**FA 18:3**

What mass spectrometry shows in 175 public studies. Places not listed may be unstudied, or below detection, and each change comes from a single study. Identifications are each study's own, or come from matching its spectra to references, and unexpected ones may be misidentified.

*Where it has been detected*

• blood plasma (Homo sapiens) — 15 studies
• blood serum (Homo sapiens) — 15 studies
• blood serum (Mus musculus) — 13 studies
• feces (Mus musculus) — 9 studies
• feces (Homo sapiens) — 7 studies
• heart (Mus musculus) — 7 studies
• liver (Mus musculus) — 4 studies
• blood serum (Rattus norvegicus) — 4 studies
• gastrocnemius muscle (Mus musculus) — 3 studies
• blood plasma (Mus musculus) — 3 studies
• breast milk (Homo sapiens) — 2 studies
• intestinal contents (Larimichthys crocea) — 2 studies
• cecal contents (Mus musculus) — 2 studies
• cerebral cortex (Mus musculus) — 2 studies
• quadriceps muscle (Mus musculus) — 2 studies
• brain (Mus musculus) — 2 studies
• grain (Oryza sativa) — 2 studies
• longissimus dorsi muscle (Ovis aries) — 2 studies
• blood serum (Sus scrofa) — 2 studies
• salivary gland (Aedes aegypti) — 1 study
• leaf (Amaranthus caudatus) — 1 study
• seed (Amaranthus caudatus) — 1 study
• leaf (Amaranthus cruentus) — 1 study
• seed (Amaranthus cruentus) — 1 study
• leaf (Amaranthus hypochondriacus) — 1 study
• seed (Amaranthus hypochondriacus) — 1 study
• skin (Anas platyrhynchos) — 1 study
• whole body (Anopheles coluzzii with Plasmodium falciparum) — 1 study
• taproot (Beta vulgaris) — 1 study
• midgut (Bombyx mori) — 1 study
• rumen fluid (Bos taurus) — 1 study
• copepodite (Calanus helgolandicus with Calanus finmarchicus) — 1 study
• blood serum (Canis lupus familiaris) — 1 study
• seed (Chenopodium quinoa) — 1 study
• cultured cells (Coscinodiscus granii) — 1 study
• cultured cells (Coscinodiscus granii with Lagenisma coscinodisci) — 1 study
• leaf (Cucumis sativus) — 1 study
• root (Cucurbita pepo) — 1 study
• hemolymph (Drosophila melanogaster) — 1 study
• head (Drosophila melanogaster) — 1 study
• intestine (Eleutheronema tetradactylum) — 1 study
• cultured cells (Emiliania huxleyi) — 1 study
• cultured cells (Emiliania huxleyi with Emiliania huxleyi virus) — 1 study
• milk (Equus caballus) — 1 study
• feces (Felis catus) — 1 study
• liver (Gallus gallus) — 1 study
• HEK293 cells (Homo sapiens) — 1 study
• blood (Homo sapiens) — 1 study
• HCCLM3 cells (Homo sapiens) — 1 study
• HEK293T cells (Homo sapiens) — 1 study
• skeletal muscle (Homo sapiens) — 1 study
• heart left ventricle (Homo sapiens) — 1 study
• colostrum (Homo sapiens) — 1 study
• stomach (Homo sapiens) — 1 study
• HEC-1-B cells (Homo sapiens) — 1 study
• N/TERT-1 cells (Homo sapiens) — 1 study
• 786-O xenograft tumor (Homo sapiens with Mus musculus) — 1 study
• breast (Homo sapiens) — 1 study
• skin (Homo sapiens) — 1 study
• patient-derived xenograft tumor (Homo sapiens with Mus musculus) — 1 study
• breast tumor (Homo sapiens) — 1 study
• meconium (Homo sapiens) — 1 study
• leukocytes (Homo sapiens) — 1 study
• semen (Homo sapiens) — 1 study
• MCF-7 cells (Homo sapiens) — 1 study
• MDA-MB-231 cells (Homo sapiens) — 1 study
• milk (Homo sapiens) — 1 study
• esophageal squamous cell carcinoma cells (Homo sapiens) — 1 study
• glioblastoma xenograft (Homo sapiens with Mus musculus) — 1 study
• pancreas (Homo sapiens) — 1 study
• Panc 10.05 cells (Homo sapiens) — 1 study
• leaf (Hordeum vulgare) — 1 study
• ISE6 cells (Ixodes scapularis) — 1 study
• ISE6 cells (Ixodes scapularis with Anaplasma phagocytophilum) — 1 study
• ISE6 cells (Ixodes scapularis with Borrelia burgdorferi) — 1 study
• ISE6 cells (Ixodes scapularis with Rickettsia buchneri) — 1 study
• whole plant (Lemna aequinoctialis) — 1 study
• leaf (Lolium perenne) — 1 study
• seed (Medicago truncatula) — 1 study
• epidermis (Mus musculus) — 1 study
• colon (Mus musculus) — 1 study
• hepatocellular carcinoma (Mus musculus) — 1 study
• skin wound (Mus musculus) — 1 study
• skin (Mus musculus) — 1 study
• tear fluid (Mus musculus) — 1 study
• MSIE cells (Mus musculus) — 1 study
• C2C12 cells (Mus musculus) — 1 study
• lung (Mus musculus) — 1 study
• colonic contents (Mus musculus) — 1 study
• gut contents (Mus musculus) — 1 study
• inner ear (Mus musculus) — 1 study
• epididymal white adipose tissue (Mus musculus) — 1 study
• skeletal muscle (Mus musculus) — 1 study
• visceral white adipose tissue (Mus musculus) — 1 study
• embryonic stem cells (Mus musculus) — 1 study
• prostate (Mus musculus) — 1 study
• placenta (Mus musculus) — 1 study
• brown adipose tissue (Mus musculus) — 1 study
• kidney (Mus musculus) — 1 study
• embryonic fibroblasts (Mus musculus) — 1 study
• retina (Mus musculus) — 1 study
• striatum (Mus musculus) — 1 study
• blood serum (Mus musculus with Babesia microti) — 1 study
• leaf (Nicotiana tabacum with Enterobacter hormaechei) — 1 study
• cultured cells (Nostoc sp.) — 1 study
• longissimus dorsi muscle (Oryctolagus cuniculus) — 1 study
• rhizome (Paris polyphylla) — 1 study
• gill (Penaeus vannamei) — 1 study
• brain (Rattus norvegicus) — 1 study
• cecal content (Rattus norvegicus) — 1 study
• feces (Rattus norvegicus) — 1 study
• kidney (Rattus norvegicus) — 1 study
• blood plasma (Rattus norvegicus) — 1 study
• intestine (Seriola dumerili) — 1 study
• shoot (Solanum tuberosum) — 1 study
• backfat (Sus scrofa) — 1 study
• heart (Sus scrofa) — 1 study
• liver (Sus scrofa) — 1 study
• feces (Taeniopygia guttata) — 1 study
• larva (Tenebrio molitor) — 1 study
• larva (Thitarodes xiaojinensis) — 1 study
• larva (Thitarodes xiaojinensis with Ophiocordyceps sinensis) — 1 study
• grain flour (Triticum aestivum) — 1 study
• leaf (Withania somnifera) — 1 study
• leaf (Zea mays) — 1 study
• supragingival dental plaque (microbial community with Homo sapiens) — 1 study

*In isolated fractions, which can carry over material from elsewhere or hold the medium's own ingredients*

• root apoplastic fluid, culture medium (Brassica rapa with Pseudomonas sp.) — 1 study
• root exudates (Brassica rapa) — 1 study
• Huh7 cells, Golgi apparatus (Homo sapiens) — 1 study

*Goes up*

• acute GvHD onset vs no GvHD, both after allogeneic stem cell transplant — EDTA blood plasma of adults — 1.9x (n=12)
• transplant recipients at acute GvHD onset vs healthy sibling donors — EDTA blood plasma of adults — 1.7x (n=12)
• transplant recipients at acute GVHD onset vs healthy sibling donors — human EDTA blood plasma from adults in HLA-identical sibling stem cell transplant pairs — 1.6x (n=26)
• calorie restriction (fasted overnight) vs ad libitum feeding (not fasted) — blood serum of 87-week-old female C57BL/6J mice — 2.8x (n=8)
• calorie restriction in two meals (fasted overnight) vs ad libitum feeding (not fasted) — blood serum of 87-week-old female C57BL/6J mice — 2x (n=8)
• 4 h time-restricted feeding (fasted overnight) vs ad libitum feeding (not fasted) — blood serum of 87-week-old female C57BL/6J mice — 1.6x (n=7)
• 8 h time-restricted feeding (fasted overnight) vs ad libitum feeding (not fasted) — blood serum of 87-week-old female C57BL/6J mice — 1.9x (n=7)
• second vs first sampling time point (about 3 weeks later) — flash-frozen stool of human infants admitted to neonatal intensive care — 3.4x (n=16)
• alimentary small cell lymphoma vs healthy — feces of pet cats — 3.9x (n=11)
• nicotinamide riboside chow (8 weeks) vs control chow, Taz knockout — heart of mice — 1.9x (n=6)
• podophyllotoxin (20 mg/kg/day) vs control — kidney of Sprague-Dawley rats — 1.9x (n=7)
• Hi-MYC vs wild type, both on control diet — dorsolateral prostate lobes of 24-week-old FVB mice — 2.3x (n=6)
• Hi-MYC vs wild type, both on high-fat diet — dorsolateral prostate lobes of 24-week-old FVB mice — 1.9x (n=6)
• men aged 45-54 vs men aged 26-30 — human semen — 1.7x (n=30)
• embryonic day 21 vs embryonic day 15 — skin of female Yulin black duck embryos — 5.2x (n=6)
• acute wound edge day 1 vs unwounded skin — skin biopsies from the lower leg of older human adults — 1.9x (n=13)
• acute wound edge day 7 vs unwounded skin — skin biopsies from the lower leg of older human adults — 8.9x (n=13)
• acute wound edge day 7 vs day 1 — skin biopsies from the lower leg of older human adults — 3.6x (n=13)
• chronic venous ulcer edge vs unwounded skin — skin biopsies from the lower leg of older human adults — 1.8x (n=9)
• Rhein hydrogel vs vehicle — biofilm-infected diabetic skin wound tissue of C57BL/6J mice — 2.4x (n=3)

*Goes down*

• control purified diet vs chow, at baseline (0 h) — blood serum of mice — 4.1x (n=5)
• ketogenic diet vs chow, at baseline (0 h) — blood serum of mice — 3.1x (n=5)
• ApcMin/+ vs wild type, both on a high-fat diet — blood serum of male mice on a 60% high-fat diet — 2.1x (n=6)
• high-fat diet vs standard diet, NQO1 transgenic — blood serum of adult male C57BL/6J mice — 1.7x (n=5)
• end-stage renal disease vs healthy — blood serum of adults — 2.1x (n=68)
• chick CAM engraftment vs ex vivo slice culture, day 7 — human primary triple-negative breast cancer patient-derived xenograft tumour tissue — 2.6x (n=3)
• brown adipocyte-like differentiation (96 h) vs undifferentiated, wild type — mouse C2C12 cells — 2x (n=3)
• high-fat diet vs standard diet, wild type — epididymal white adipose tissue of adult male C57BL/6J mice — 2.3x (n=5)
• control purified diet vs chow — feces of mice — 6.1x (n=5)
• red rice varieties vs brown rice varieties — mature unmilled grains of Asian rice (Oryza sativa) varieties — 2.1x (n=4)
• two-hit HFpEF (high-fat diet + L-NAME) vs control — heart tissue of mice — 2.7x (n=3)
• high-fat diet vs standard diet, NQO1 transgenic — liver of adult male C57BL/6J mice — 2.6x (n=5)
• early-stage lung adenocarcinoma tumour vs paired normal adjacent tissue — resected lung tissue from patients with early-stage lung adenocarcinoma — 1.6x (n=65)
• PDAC tumor vs non-tumor pancreatic tissue — pancreatic tissue from patients with pancreatic ductal adenocarcinoma — 4.8x (n=33)
• 200 mM NaCl vs water (1 day) — roots of Cucurbita pepo cv. Xinhu 105 seedlings — 2.4x (n=3)
• high-fat diet vs standard diet, wild type — skeletal muscle of adult male C57BL/6J mice — 3.2x (n=5)
• storage at 12 °C vs 5 °C, both for 40 d — taproots of greenhouse-grown sugarbeet (Beta vulgaris) plants — 4x (n=6)
• high-fat diet vs standard diet, wild type — visceral white adipose tissue of adult male C57BL/6J mice — 2.2x (n=5)